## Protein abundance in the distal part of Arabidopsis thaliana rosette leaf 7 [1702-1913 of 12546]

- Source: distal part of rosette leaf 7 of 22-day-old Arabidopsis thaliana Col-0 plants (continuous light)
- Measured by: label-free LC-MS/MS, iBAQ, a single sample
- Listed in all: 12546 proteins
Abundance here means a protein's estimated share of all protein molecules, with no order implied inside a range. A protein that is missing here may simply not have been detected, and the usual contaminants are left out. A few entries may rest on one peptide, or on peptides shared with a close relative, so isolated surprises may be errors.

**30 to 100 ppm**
- 4CL1, 4-coumarate--CoA ligase 1
- 4CLL5, Peroxisomal OPC-8:0-CoA ligase 1
- ACD32.1
- ACX1, Peroxisomal acyl-coenzyme A oxidase 1
- AGAL3, Alpha-galactosidase 3
- AIG2A, Protein AIG2 A
- AKHSDH2, Bifunctional aspartokinase/homoserine dehydrogenase 2, chloroplastic
- ALB3, Inner membrane protein ALBINO3, chloroplastic
- ALDH7B4, Aldehyde dehydrogenase family 7 member B4
- ANN2, Annexin D2
- APG3, Peptide chain release factor APG3, chloroplastic
- APXS, L-ascorbate peroxidase S, chloroplastic/mitochondrial
- AT1G03220
- At1g04430, Probable methyltransferase PMT8
- At1g04680, Probable pectate lyase 1
- At1g06650, 1-aminocyclopropane-1-carboxylate oxidase homolog 3
- At1g06690, Uncharacterized oxidoreductase At1g06690, chloroplastic
- At1g07440, Tropinone reductase homolog At1g07440
- At1g10510, Emb2004
- At1g15270, Uncharacterized protein At1g15270
- At1g15730, At1g15730/F7H2_7
- At1g16350, Inosine-5'-monophosphate dehydrogenase 2
- At1g18060, Uncharacterized protein
- At1g21350, At1g21350
- At1g21670, (thale cress) hypothetical protein
- At1g22280, Probable protein phosphatase 2C 9
- At1g22410, Phospho-2-dehydro-3-deoxyheptonate aldolase
- At1g22430, Alcohol dehydrogenase-like 1
- At1g31160, HINT 2
- At1g35420, Carboxymethylenebutenolidase homolog
- At1g43190, Polypyrimidine tract-binding protein homolog 3
- At1g43560, Thioredoxin Y2, chloroplastic
- At1g50450, Saccharopine dehydrogenase NADP binding domain-containing protein
- At1g52670, (thale cress) hypothetical protein
- At1g65270, ER membrane protein complex subunit 10
- At1g72910, Disease resistance protein, putative
- At1g75300, At1g75300
- At1g77060, Carboxyvinyl-carboxyphosphonate phosphorylmutase, chloroplastic
- At2g17695, UPF0548 protein At2g17695
- At2g18110, Elongation factor 1-delta 2
- At2g21385, Uncharacterized protein
- AT2G32090
- At2g32170, Uncharacterized protein At2g32170
- At2g33845, Expressed protein
- At2g36145, Expressed protein
- At2g36835, (thale cress) hypothetical protein
- At2g37500, Arginine biosynthesis bifunctional protein ArgJ, chloroplastic
- At3g04600, Tryptophan--tRNA ligase, cytoplasmic
- At3g07680, Transmembrane emp24 domain-containing protein p24beta2
- At3g15110, At3g15110
- At3g15260, Probable protein phosphatase 2C 39
- At3g32930, 6,7-dimethyl-8-ribityllumazine synthase
- At3g44330, Nicalin
- At3g51010, (thale cress) hypothetical protein
- At3g51140, DnaJ (DUF3353)
- At3g53180, Nodulin / glutamate-ammonia ligase-like protein
- At3g56290, GATA-type transcription activator N-terminal domain-containing protein
- At3g59980, (thale cress) hypothetical protein
- At4g05540, P-loop containing nucleoside triphosphate hydrolases superfamily protein
- At4g08240, At4g08240
- At4g08520, Coatomer subunit zeta-3
- At4g13780, Methionine--tRNA ligase, cytoplasmic
- At4g16380, Heavy metal transport/detoxification superfamily protein
- AT4G17100
- At4g20830, Berberine bridge enzyme-like 19
- At4g25315, Uncharacterized protein
- At4g28400, Probable protein phosphatase 2C 58
- At4g29870, At4g29870
- At4g30310, FGGY carbohydrate kinase domain-containing protein
- At4g33760, Aspartate--tRNA ligase, chloroplastic/mitochondrial
- At4g34220, Receptor protein kinase-like protein At4g34220
- At4g39150, AT4g39150/T22F8_50
- At5g04830, (thale cress) hypothetical protein
- At5g12950, Proline-tRNA ligase (DUF1680)
- At5g17000, 2-alkenal reductase [NAD(P)(+)]
- At5g17530, phosphoglucomutase (alpha-D-glucose-1,6-bisphosphate-dependent)
- At5g20140, (thale cress) hypothetical protein
- At5g36230, ARM repeat superfamily protein
- At5g38830, Cysteine--tRNA ligase 2, cytoplasmic
- At5g39410, Probable mitochondrial saccharopine dehydrogenase-like oxidoreductase At5g39410
- At5g44320, Eukaryotic translation initiation factor 3 subunit D
- At5g48900, Probable pectate lyase 20
- At5g52190, At5g52190
- At5g53850, Probable bifunctional methylthioribulose-1-phosphate dehydratase/enolase-phosphatase E1
- At5g58490, NAD-dependent epimerase/dehydratase domain-containing protein
- At5g63180, Probable pectate lyase 22
- ATTI6, Defensin-like protein 197
- BAG7, BAG family molecular chaperone regulator 7
- BAM2, Beta-amylase 2, chloroplastic
- BASS2, Sodium/pyruvate cotransporter BASS2, chloroplastic
- BFRUCT3, Acid beta-fructofuranosidase 3, vacuolar
- BGAL1, Beta-galactosidase 1
- BIP1, Heat shock 70 kDa protein BIP1
- CATHB2, Cathepsin B-like protease 2
- CCaP1, Cytosolic calcium-binding protein 1
- CCR1, Cinnamoyl-CoA reductase 1
- CDI, Protein CDI
- CER26, Protein ECERIFERUM 26
- CHI3, Probable chalcone--flavanone isomerase 3
- CHLG, Chlorophyll synthase, chloroplastic
- CLPP2, ATP-dependent Clp protease proteolytic subunit 2, mitochondrial
- CLPP3, ATP-dependent Clp protease proteolytic subunit 3, chloroplastic
- CRK9, Putative cysteine-rich receptor-like protein kinase 9
- CSE, Caffeoylshikimate esterase
- CSP2, Cold shock protein 2
- CSY2, Citrate synthase 2, peroxisomal
- CUT1, 3-ketoacyl-CoA synthase 6
- CXE7, Probable carboxylesterase 7
- CYCLASE3, Cyclase-like protein 3
- CYP97B3, Cytochrome P450 97B3, chloroplastic
- CYS6, Cysteine proteinase inhibitor 6
- CYSTM8, Protein CYSTEINE-RICH TRANSMEMBRANE MODULE 8
- DBP, Remorin
- DEK3, DEK domain-containing chromatin-associated protein 3
- DJ1F, DJ-1 protein homolog F
- DPE1, 4-alpha-glucanotransferase DPE1, chloroplastic/amyloplastic
- DRP1E, Phragmoplastin DRP1E
- EGY2, Probable zinc metalloprotease EGY2, chloroplastic
- EMB2247, Valine--tRNA ligase, chloroplastic/mitochondrial 2
- ERD15, Protein EARLY RESPONSIVE TO DEHYDRATION 15
- EXPA11, Expansin-A11
- FAD6, Omega-6 fatty acid desaturase, chloroplastic
- FAD7, sn-2 acyl-lipid omega-3 desaturase (ferredoxin), chloroplastic
- FAH, Fumarylacetoacetase
- FER3, Ferritin-3, chloroplastic
- FER4, Ferritin-4, chloroplastic
- FKBP15-1, Peptidyl-prolyl cis-trans isomerase FKBP15-1
- FKBP15-2, Peptidyl-prolyl cis-trans isomerase FKBP15-2
- FLU, Protein FLUORESCENT IN BLUE LIGHT, chloroplastic
- FRO1, NADH dehydrogenase [ubiquinone] iron-sulfur protein 4, mitochondrial
- FYPP3, Phytochrome-associated serine/threonine-protein phosphatase 3
- G6PD1, Glucose-6-phosphate 1-dehydrogenase 1, chloroplastic
- GDH1, Glutamate dehydrogenase 1
- GER1, GDP-L-fucose synthase 1
- GET3A, ATPase GET3A
- GET3B, ATPase GET3B
- GGCT2;3, Gamma-glutamylcyclotransferase 2-3
- GLDH, L-galactono-1,4-lactone dehydrogenase, mitochondrial
- GNAT8, GCN5-related N-acetyltransferase 8
- GPX5, Probable glutathione peroxidase 5
- HEXO3, Beta-hexosaminidase 3
- HIR2, Hypersensitive-induced response protein 2
- IMDH2, 3-isopropylmalate dehydrogenase 2, chloroplastic
- IPP1, Isopentenyl-diphosphate Delta-isomerase I, chloroplastic
- ISPE, 4-diphosphocytidyl-2-C-methyl-D-erythritol kinase, chloroplastic
- KDSB, 3-deoxy-manno-octulosonate cytidylyltransferase, mitochondrial
- KLCR1, Protein KINESIN LIGHT CHAIN-RELATED 1
- KPNB1, Importin subunit beta-1
- LRK10L-2.6, Protein SUPPRESSOR OF NPR1-1 CONSTITUTIVE 4
- LSM3B, Sm-like protein LSM3B
- LYM2, LysM domain-containing GPI-anchored protein 2
- MAGO, Protein mago nashi homolog
- MDAR4, Monodehydroascorbate reductase 4, peroxisomal
- MES3, Methylesterase 3
- MIRO1, Mitochondrial Rho GTPase 1
- MPC4, Mitochondrial pyruvate carrier 4
- MRS2-11, Magnesium transporter MRS2-11, chloroplastic
- MSRB1, Peptide methionine sulfoxide reductase B1, chloroplastic
- NAA10, N-terminal acetyltransferase A complex catalytic subunit NAA10
- NFS2, Cysteine desulfurase 1, chloroplastic
- NOP5-2, Probable nucleolar protein 5-2
- OVA2, Isoleucine--tRNA ligase, chloroplastic/mitochondrial
- OVA5, Lysine--tRNA ligase, chloroplastic/mitochondrial
- OXP1, 5-oxoprolinase 1
- PAE12, Pectin acetylesterase 12
- PATL3, Patellin-3
- PEX11E, Peroxisomal membrane protein 11E
- PFD2, Prefoldin subunit 2
- PGDH2, D-3-phosphoglycerate dehydrogenase 2, chloroplastic
- PHB6, Prohibitin-6, mitochondrial
- PHOT1, Phototropin-1
- PHT2-1, Inorganic phosphate transporter 2-1, chloroplastic
- PLC2, Phosphoinositide phospholipase C 2
- PNSB5, Photosynthetic NDH subunit of subcomplex B 5, chloroplastic
- PP2AA1, Serine/threonine-protein phosphatase 2A 65 kDa regulatory subunit A alpha isoform
- PPI1, Proton pump-interactor 1
- PRA1B2, PRA1 family protein B2
- PROC1, Pyrroline-5-carboxylate reductase
- PSRP5, Large ribosomal subunit protein cL37
- PSRP6, Large ribosomal subunit protein cL38
- PTAC5, Protein disulfide isomerase pTAC5, chloroplastic
- PYD1, Dihydropyrimidine dehydrogenase (NADP(+)), chloroplastic
- PYD3, Beta-ureidopropionase
- RABA4A, Ras-related protein RABA4a
- RABG3A, Ras-related protein RABG3a
- RANBP1B, Ran-binding protein 1 homolog b
- RCE1, NEDD8-conjugating enzyme Ubc12
- RHON1, Rho-N domain-containing protein 1, chloroplastic
- RPS21B, Small ribosomal subunit protein eS21z
- RPS31, Small ribosomal subunit protein bTHXc
- RTNLB2, Reticulon-like protein B2
- SBT3.13, Subtilisin-like protease SBT3.13
- SCPL35, Serine carboxypeptidase-like 35
- SCPL49, Serine carboxypeptidase-like 49
- SEC13A, Protein transport protein SEC13 homolog A
- SEC13B, Protein transport protein SEC13 homolog B
- SKD1, Protein SUPPRESSOR OF K(+) TRANSPORT GROWTH DEFECT 1
- SOUL-1
- SRC2, Protein SRC2 homolog
- SSL10, Protein STRICTOSIDINE SYNTHASE-LIKE 10
- STR10, Rhodanese-like domain-containing protein 10
- TIP2-2, Probable aquaporin TIP2-2
- TOM5, Mitochondrial import receptor subunit TOM5 homolog
- TRX5, Thioredoxin H5
- TWN2, Valine--tRNA ligase, mitochondrial 1
- UBP6, Ubiquitin carboxyl-terminal hydrolase 6
- UGD3, UDP-glucose 6-dehydrogenase 3
- VAMP711, Vesicle-associated membrane protein 711
- VHA-B2, V-type proton ATPase subunit B2
- WLIM1, LIM domain-containing protein WLIM1
- WPP2, WPP domain-containing protein 2
- Y3IP1, Ycf3-interacting protein 1, chloroplastic